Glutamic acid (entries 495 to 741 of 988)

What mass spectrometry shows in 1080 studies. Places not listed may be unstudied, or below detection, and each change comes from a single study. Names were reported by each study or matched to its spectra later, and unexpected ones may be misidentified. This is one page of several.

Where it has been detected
stomach (Mus musculus); 1 study
NIH-3T3 cells (Mus musculus); 1 study
small intestinal content (Mus musculus); 1 study
lens (Mus musculus); 1 study
lens fiber cells (Mus musculus); 1 study
epididymal white adipose tissue (Mus musculus); 1 study
visceral white adipose tissue (Mus musculus); 1 study
CD8-positive T cells (Mus musculus); 1 study
forebrain (Mus musculus with Toxoplasma gondii); 1 study
urine (Mus musculus); 1 study
embryonic stem cells (Mus musculus); 1 study
prostate (Mus musculus); 1 study
placenta (Mus musculus); 1 study
fetal serum (Mus musculus); 1 study
Th1 cells (Mus musculus); 1 study
entorhinal cortex (Mus musculus); 1 study
primary visual cortex (Mus musculus); 1 study
induced renal tubular epithelial cells (Mus musculus); 1 study
mIMCD-3 cells (Mus musculus); 1 study
uterus (Mus musculus); 1 study
peritoneal macrophages (Mus musculus); 1 study
hematopoietic stem cells (Mus musculus); 1 study
renal cortex (Mus musculus); 1 study
renal medulla (Mus musculus); 1 study
macrophages (Mus musculus); 1 study
striatum (Mus musculus); 1 study
articular cartilage (Mus musculus); 1 study
bone marrow stromal cells (Mus musculus); 1 study
bone marrow monocytes (Mus musculus); 1 study
Hoxb8-ER immortalized myeloid progenitors (Mus musculus); 1 study
cultured cells (Mycolicibacterium smegmatis); 1 study
leaf (Nicotiana benthamiana); 1 study
leaf (Nicotiana tabacum with Enterobacter hormaechei); 1 study
leaf (Nicotiana tabacum); 1 study
cultured cells (Nostoc sp.); 1 study
head kidney monocytes/macrophages (Oreochromis niloticus); 1 study
blood serum (Oreochromis niloticus); 1 study
blood plasma (Oryctolagus cuniculus); 1 study
longissimus dorsi muscle (Oryctolagus cuniculus); 1 study
abdominal aorta (Oryctolagus cuniculus); 1 study
seed (Oryza sativa); 1 study
colonic contents (Ovis aries); 1 study
rumen contents (Ovis aries); 1 study
milk (Ovis aries); 1 study
root (Paeonia lactiflora); 1 study
fruit (Panax ginseng); 1 study
root (Panicum virgatum with Laccaria bicolor); 1 study
feces (Panthera tigris altaica); 1 study
rhizome (Paris fargesii); 1 study
rhizome (Paris forrestii); 1 study
rhizome (Paris polyphylla); 1 study
rhizome (Paris polyphylla var. yunnanensis); 1 study
cultured cells (Pelagibacterales bacterium LSUCC0261); 1 study
hepatopancreas (Penaeus vannamei); 1 study
mycelium (Penicillium italicum); 1 study
cultured cells (Phaeodactylum tricornutum); 1 study
pod (Phaseolus vulgaris); 1 study
leaf (Piper sarmentosum); 1 study
flower (Piper sarmentosum); 1 study
fruit (Piper sarmentosum); 1 study
root (Piper sarmentosum); 1 study
stem (Piper sarmentosum); 1 study
leaf (Pisum sativum); 1 study
hemolymph (Plagiodera versicolora); 1 study
leaf (Plantago lanceolata); 1 study
fine root (Plantago lanceolata); 1 study
leaf (Plantago media); 1 study
fine root (Plantago media); 1 study
phloem (Populus tremula); 1 study
cambium (Populus tremula); 1 study
expanding xylem (Populus tremula); 1 study
mature xylem (Populus tremula); 1 study
root (Populus trichocarpa); 1 study
cultured cells (Proteus mirabilis); 1 study
leaf (Prunella vulgaris); 1 study
fine root (Prunella vulgaris); 1 study
cultured cells (Prymnesium polylepis); 1 study
cultured cells (Pseudo-nitzschia multistriata); 1 study
cultured cells (Pseudomonas protegens); 1 study
cultured cells (Pseudomonas umsongensis); 1 study
thallus (Ramalina farinacea); 1 study
leaf (Ranunculus acris); 1 study
fine root (Ranunculus acris); 1 study
colon contents (Rattus norvegicus); 1 study
brain (Rattus norvegicus); 1 study
colon (Rattus norvegicus); 1 study
myocardium (Rattus norvegicus); 1 study
trigeminal nucleus caudalis (Rattus norvegicus); 1 study
left ventricle (Rattus norvegicus); 1 study
INS-1 cells (Rattus norvegicus); 1 study
hepatocytes (Rattus norvegicus); 1 study
hippocampus (Rattus norvegicus); 1 study
CTX TNA2 cells (Rattus norvegicus); 1 study
kidney (Rattus norvegicus); 1 study
NRK-49F cells (Rattus norvegicus); 1 study
feces (Rhinolophus ferrumequinum); 1 study
cultured cells (Roseovarius nubinhibens); 1 study
cultured cells (Ruegeria pomeroyi); 1 study
bark (Salix integra); 1 study
bark (Salix miyabeana); 1 study
flower (Salix songarica); 1 study
leaf (Salix songarica); 1 study
bark (Salix × jiangsuensis); 1 study
gill (Scapharca subcrenata); 1 study
shoot (Secale cereale); 1 study
intestine (Seriola dumerili); 1 study
midgut (Sesamia inferens); 1 study
liver (Silurus meridionalis); 1 study
intestinal contents (Siniperca chuatsi); 1 study
leaf (Solanum habrochaites); 1 study
glandular trichome (Solanum habrochaites); 1 study
root tip (Solanum lycopersicum); 1 study
ovary (Solanum lycopersicum); 1 study
glandular trichome (Solanum lycopersicum); 1 study
leaf (Solanum tuberosum with Phytophthora infestans); 1 study
seed (Sorghum bicolor); 1 study
root (Sorghum bicolor); 1 study
whole plant (Spirodela polyrhiza); 1 study
biofilm (Streptococcus mutans); 1 study
cultured cells (Streptococcus pyogenes); 1 study
cultured cells (Streptomyces ambofaciens); 1 study
cultured cells (Streptomyces clavuligerus); 1 study
cultured cells (Streptomyces virginiae); 1 study
embryo (Strongylocentrotus purpuratus); 1 study
cultured cells (Sulfitobacter sp.); 1 study
oocytes (Sus scrofa); 1 study
cecal content (Sus scrofa); 1 study
cervix (Sus scrofa); 1 study
endometrium (Sus scrofa); 1 study
colon contents (Sus scrofa); 1 study
jejunum (Sus scrofa); 1 study
placenta (Sus scrofa); 1 study
milk (Sus scrofa); 1 study
liver (Sus scrofa); 1 study
sausage (Sus scrofa); 1 study
longissimus dorsi muscle (Sus scrofa); 1 study
ileum (Sus scrofa); 1 study
Sertoli cells (Sus scrofa); 1 study
jejunal contents (Sus scrofa); 1 study
IPEC-J2 cells (Sus scrofa); 1 study
IPEC-J2 cells (Sus scrofa with Porcine epidemic diarrhea virus); 1 study
IPEC-J2 cells (Sus scrofa with Rotavirus A); 1 study
IPEC-J2 cells (Sus scrofa with Rotavirus A with Porcine epidemic diarrhea virus); 1 study
feces (Taeniopygia guttata); 1 study
leaf (Taraxacum officinale); 1 study
fine root (Taraxacum officinale); 1 study
pupa (Telenomus remus); 1 study
cultured cells (Tetraselmis chuii); 1 study
cultured cells (Thalassiosira pseudonana); 1 study
cultured cells (Thalassiosira sp.); 1 study
feces (Trachemys scripta elegans); 1 study
fruiting body (Tremella fuciformis); 1 study
leaf (Trisetum flavescens); 1 study
fine root (Trisetum flavescens); 1 study
spike (Triticum aestivum); 1 study
grain flour (Triticum aestivum); 1 study
grain (Triticum aestivum); 1 study
leaf (Triticum aestivum with Zymoseptoria tritici); 1 study
leaf (Undaria pinnatifida); 1 study
cultured cells (Vibrio parahaemolyticus); 1 study
leaf (Vicia cracca); 1 study
fine root (Vicia cracca); 1 study
seed (Vicia faba); 1 study
flower (Vitex negundo); 1 study
stem (Vitex negundo); 1 study
leaf (Vitex negundo); 1 study
berry (Vitis vinifera); 1 study
cane (Vitis vinifera); 1 study
cultured cells (Yarrowia lipolytica); 1 study
seed (Zea mays); 1 study
leaf (Zea mays); 1 study
soil (microbial community); 1 study
rhizosphere soil (microbial community); 1 study
salt marsh sediment (microbial community); 1 study
grassland soil (microbial community); 1 study
pasture forage (microbial community); 1 study
rhizosphere soil (microbial community with Nicotiana tabacum with Glycine max); 1 study
compost (microbial community); 1 study
aerobic granular sludge (microbial community); 1 study
soil (microbial community with Glycine max); 1 study
cultured cells (microbial community); 1 study
enrichment culture (microbial community); 1 study
hindgut (microbial community with Apis mellifera); 1 study
facial skin (microbial community with Mus musculus); 1 study
rhizosphere soil (microbial community with Saposhnikovia divaricata); 1 study
rhizosphere soil (microbial community with Zea mays); 1 study
rhizosphere soil (microbial community with Carthamus tinctorius); 1 study
agricultural soil (microbial community); 1 study
compost (microbial community with Agaricus bisporus); 1 study
fermented vegetable (microbial community with Brassica napus with Allium chrysanthum); 1 study
hot spring microbial mat (microbial community); 1 study
supragingival dental plaque (microbial community with Homo sapiens); 1 study
stinky tofu brine (microbial community with Glycine max); 1 study
lake water (microbial community); 1 study
hindgut (microbial community with Bombus terrestris); 1 study
rhizosphere soil (microbial community with Arachis hypogaea); 1 study
rhizosphere soil (microbial community with Glycine max); 1 study

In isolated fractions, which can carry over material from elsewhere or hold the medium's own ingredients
cultured cells, culture medium (Saccharomyces cerevisiae); 4 studies
cultured cells, culture medium (Enterococcus faecalis); 2 studies
cultured cells, culture medium (Enterococcus faecium); 2 studies
cultured cells, culture medium (Akkermansia muciniphila); 1 study
cultured cells, extracellular vesicles (Alicyclobacillus acidoterrestris); 1 study
cell suspension culture, soluble fraction (Arabidopsis thaliana); 1 study
leaf surface, surface wash (Arabidopsis thaliana); 1 study
cultured cells, culture medium (Aspergillus fumigatus); 1 study
cultured cells, culture medium (Bacillus sp. HC-1); 1 study
cultured cells, extracellular vesicles (Bacillus subtilis); 1 study
cultured cells, culture medium (Bifidobacterium longum); 1 study
culture medium (Bos taurus with Candida albicans); 1 study
culture medium (Bos taurus with Staphylococcus aureus); 1 study
culture medium (Bos taurus with Candida albicans with Staphylococcus aureus); 1 study
root apoplastic fluid, culture medium (Brassica rapa with Pseudomonas sp.); 1 study
root exudates (Brassica rapa); 1 study
duodenum, mucus (Camelus bactrianus); 1 study
jejunum, mucus (Camelus bactrianus); 1 study
ileum, mucus (Camelus bactrianus); 1 study
cultured cells, extracellular vesicles (Coscinodiscus radiatus); 1 study
cultured cells, cell extract (Escherichia coli); 1 study
culture medium (Escherichia coli); 1 study
cell lysate, cell extract (Escherichia coli); 1 study
cultured cells, culture medium (Escherichia coli); 1 study
root, root exudates (Glycine max); 1 study
cultured cells, culture medium (Gordonia sp. HAEJ-1); 1 study
PANC-1 cells, culture medium (Homo sapiens); 1 study
neurovascular unit-on-a-chip, culture medium (Homo sapiens); 1 study
urine, extracellular vesicles (Homo sapiens); 1 study
blastocyst, culture medium (Homo sapiens); 1 study
glioblastoma stem cells, culture medium (Homo sapiens); 1 study
glioblastoma stem cells, culture medium (Homo sapiens with Rattus norvegicus); 1 study
adipocytes, culture medium (Homo sapiens); 1 study
skin-derived precursor-derived hepatic cells, culture medium (Homo sapiens); 1 study
gastric cancer organoids, culture medium (Homo sapiens); 1 study
HCE-T cells, culture medium (Homo sapiens); 1 study
red blood cells, erythrocytes (Homo sapiens); 1 study
HepaRG cells, culture medium (Homo sapiens); 1 study
hepatocytes, culture medium (Homo sapiens); 1 study
SNU-368 cells, cytosol (Homo sapiens); 1 study
leaf, apoplast (Hordeum vulgare); 1 study
leaf, apoplast (Hordeum vulgare with Xanthomonas translucens); 1 study
cultured cells, culture medium (Lactiplantibacillus plantarum); 1 study
leaf surface, surface exudates (Lactuca sativa with Escherichia coli); 1 study
cultured cells, culture medium (Leucobacter sp. HA-1 with Bacillus sp. HC-1); 1 study
cultured cells, culture medium (Leucobacter sp. HA-1 with Gordonia sp. HAEJ-1); 1 study
cultured cells, culture medium (Limosilactobacillus fermentum); 1 study
bone marrow, blood plasma (Macaca mulatta with Plasmodium knowlesi); 1 study
root exudate, culture medium (Medicago sativa); 1 study
cultured cells, culture medium (Morganella morganii); 1 study